# Metabolites detected in leaves of soybean cultivar Suinong14 at 85 days (negative-mode LC-MS)

Leaves were collected from soybean (Glycine max) cultivar Suinong14, 85 days after sowing, roughly when the seeds are at mid-maturity. Suinong14 is the recurrent parent of a chromosome segment substitution population built by crossing it with a wild soybean, which was used to study seed protein and oil content. Metabolites were extracted in aqueous methanol and surveyed by untargeted reverse-phase LC-MS in negative ionization mode.

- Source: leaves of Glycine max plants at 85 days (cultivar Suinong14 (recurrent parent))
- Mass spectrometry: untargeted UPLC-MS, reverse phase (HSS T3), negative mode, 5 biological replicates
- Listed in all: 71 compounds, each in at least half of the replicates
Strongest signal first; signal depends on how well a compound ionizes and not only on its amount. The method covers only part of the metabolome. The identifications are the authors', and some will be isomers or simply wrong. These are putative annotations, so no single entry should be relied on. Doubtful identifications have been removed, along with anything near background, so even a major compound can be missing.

| rank | metabolite |
| --- | --- |
| 1 | Citric acid |
| 2 | Kaempferol 3-O-rutinoside |
| 3 | Malic acid |
| 4 | Isocitric acid |
| 5 | Malonic acid |
| 6 | 9,10,13-TriHOME |
| 7 | Uridine |
| 8 | Succinic acid |
| 9 | Gluconic acid |
| 10 | 9-HODE |
| 11 | Azelaic acid |
| 12 | Aconitic acid |
| 13 | 12-OPDA |
| 14 | 4-Hydroxycinnamic acid |
| 15 | 2-Isopropylmalic acid |
| 16 | Pheophorbide A |
| 17 | Deoxyguanosine |
| 18 | Soyasaponin A3 |
| 19 | Glyceric acid |
| 20 | Leu-Asp |
| 21 | N-Acetylglutamic acid |
| 22 | Leu-Leu |
| 23 | Soyacerebroside I |
| 24 | Asn-Ile |
| 25 | LPG 16:0 |
| 26 | Leu-Ala |
| 27 | Glu-Leu |
| 28 | 3-Methyl-2-oxovaleric acid |
| 29 | Tryptophan |
| 30 | Ferulic acid |
| 31 | Isoliquiritigenin |
| 32 | Citramalic acid |
| 33 | Ala-Ile |
| 34 | Nicotinic acid |
| 35 | Lys-Ile |
| 36 | Riboflavin |
| 37 | Leu-Ile |
| 38 | Leu-Val |
| 39 | Pantothenic acid |
| 40 | His-Pro |
| 41 | LPI 18:2 |
| 42 | Gly-Phe |
| 43 | Gln-Ile |
| 44 | Ala-Leu |
| 45 | Gly-Ile |
| 46 | Serine |
| 47 | N2-Acetylornithine |
| 48 | Orotic acid |
| 49 | Asn-Tyr |
| 50 | Arg-Leu |
| 51 | Glutamic acid |
| 52 | Ile-Phe |
| 53 | Asn-Leu |
| 54 | Ala-Ala |
| 55 | Leu-Tyr |
| 56 | Gly-Tyr |
| 57 | Methionine sulfoxide |
| 58 | Asn-Phe |
| 59 | 2,7,4'-Trihydroxyisoflavanone |
| 60 | Asp-Leu |
| 61 | Leu-Gln |
| 62 | Asp-Phe |
| 63 | Ala-Asn |
| 64 | Lys-Phe |
| 65 | Ile-Trp |
| 66 | 2-Oxoglutaric acid |
| 67 | Gln-Leu |
| 68 | Gly-Trp |
| 69 | Gln-Ala |
| 70 | Glycinol |
| 71 | Gly-Lys |

Citric, malic and isocitric acids sit at the top of the list alongside the flavonol glycoside kaempferol 3-O-rutinoside. Oxylipins from linoleic and linolenic acid (9,10,13-TriHOME, 9-HODE and 12-OPDA) and the chlorophyll breakdown product pheophorbide a are also detected. The many dipeptides are annotations from an untargeted survey and can't be distinguished from isomers by mass alone.